# Molecular lipids in peripheral blood mononuclear cells of 12-month-old autoantibody-negative children

Peripheral blood mononuclear cells were isolated from non-fasting blood of Finnish infants at 12 months of age. The infants belong to a birth cohort of children at increased genetic risk of type 1 diabetes and stayed islet-autoantibody negative during follow-up. Lipids were extracted by a Folch-type procedure and profiled by liquid chromatography–mass spectrometry, with semi-quantitation against class-specific standards.

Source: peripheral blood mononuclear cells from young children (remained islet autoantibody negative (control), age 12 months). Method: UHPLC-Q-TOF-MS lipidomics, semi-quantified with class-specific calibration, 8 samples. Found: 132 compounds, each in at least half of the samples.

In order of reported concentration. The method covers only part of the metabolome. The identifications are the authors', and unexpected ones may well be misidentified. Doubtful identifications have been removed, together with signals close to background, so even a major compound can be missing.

1. TG 16:0_18:2_18:2
2. TG 14:0_18:1_18:1
3. TG 16:0_18:1_18:1
4. PC 34:2
5. TG 16:0_18:1_18:2
6. PC 34:1
7. PC 36:2
8. PI 18:0_20:4
9. TG 16:0_18:0_18:1
10. TG 18:1_18:1_18:1
11. TG 14:0_16:0_18:1
12. TG 18:1_18:1_18:2
13. PC 36:4
14. TG 50:1
15. PC 38:4
16. PE P-38:4
17. TG 16:0_18:2_18:3
18. TG 18:1_18:2_18:2
19. PE 38:4
20. TG 54:2
21. PC 36:3
22. TG 16:0_16:0_16:0
23. PC 16:0_16:0
24. TG 14:0_18:2_18:2
25. PC 38:6
26. TG 18:1_18:1_20:4
27. TG 50:3
28. PC 38:5
29. SM 34:1;O2
30. PC 38:3
31. PE P-18:0/20:5
32. TG 18:2_18:2_18:2
33. PC 40:6
34. TG 50:0
35. TG 14:0_16:0_18:2
36. PC O-36:4
37. PC 32:1
38. TG 48:3
39. SM 18:1;O2/24:0
40. PC O-38:5
41. PC 40:5
42. PC O-38:4
43. PC O-16:0/18:1
44. LPC 18:0
45. TG 18:0_18:1_20:4
46. TG 16:0_18:2_22:5
47. TG 52:0
48. PE 36:4
49. TG 18:0_18:0_18:0
50. TG 56:4
51. SM 36:1;O2
52. PC 34:3
53. LPC 18:2
54. PC 30:0
55. TG 51:3
56. TG 56:3
57. PC O-36:5
58. TG 51:1
59. PC 36:5
60. PC 35:2
61. TG 53:2
62. LPC 18:1
63. PE P-18:0/22:6
64. PE 16:0_18:1
65. PC 40:4
66. TG 49:1
67. TG 53:3
68. PC 35:1
69. TG 54:1
70. PC O-32:0
71. TG 54:7
72. PC 40:7
73. PC 18:0_18:0
74. TG 49:2
75. TG 56:2
76. TG 56:8
77. PC O-34:2
78. TG 50:5
79. TG 18:1_18:1_22:6
80. TG 53:4
81. SM 41:1;O2
82. PE 34:2
83. PC O-34:3
84. SM 32:1;O2
85. TG 52:6
86. PC O-38:6
87. SM 18:2;O2/16:0
88. PC 33:1
89. SM 18:0;O2/16:0
90. PC P-18:0/18:1
91. PC O-36:3
92. TG 51:4
93. TG 58:6
94. TG 47:1
95. PC 40:8
96. PC 32:2
97. Cer 18:1;O2/24:0
98. SM 36:2;O2
99. PE 38:6
100. PC O-40:6
101. PC P-18:0/22:6
102. TG 58:9
103. PC 33:0
104. PC 31:0
105. TG 47:0
106. PC 37:2
107. SM 38:2;O2
108. TG 53:5
109. TG 47:2
110. TG 49:3
111. PC 37:4
112. SM 33:1;O2
113. Cer 18:1;O2/22:0
114. PC 37:3
115. LPC 20:3
116. Cer 18:1;O2/24:1
117. TG 55:5
118. TG 45:0
119. PC 42:5
120. TG 56:9
121. PC O-40:4
122. LPC 20:4
123. SM 36:0;O2
124. PC 39:6
125. PC 35:3
126. PC 42:6
127. PC 35:4
128. Cer 18:1;O2/23:0
129. LPC 16:1
130. LPC O-16:0
131. PC 37:5
132. SM 18:0;O2/14:0

Triacylglycerols built from palmitate, myristate, oleate and linoleate sit at the top together with the major phosphatidylcholines PC 34:2, 34:1 and 36:2. Arachidonate-containing membrane species, such as PI 18:0_20:4, PE 38:4 and the plasmalogen PE P-38:4, are prominent, as is typical of immune cell membranes. Each lipid class is quantified against its own standard, so comparisons between classes are approximate, and part of the triacylglycerol may come from residual plasma lipoproteins.